TG 20:3_34:1

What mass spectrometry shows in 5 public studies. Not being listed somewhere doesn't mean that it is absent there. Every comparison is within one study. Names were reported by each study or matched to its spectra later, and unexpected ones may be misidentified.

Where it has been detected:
  N/TERT-1 cells (Homo sapiens)	1 study
  blood serum (Homo sapiens)	1 study
  blood plasma (Homo sapiens)	1 study
  breast cancer cell lines (Homo sapiens)	1 study
  EO771 cells (Mus musculus)	1 study

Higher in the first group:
  mouse EO771 breast cancer cells; palmitoleic acid (5 µM, 2 days) vs DMSO: 2.4-fold (n=3)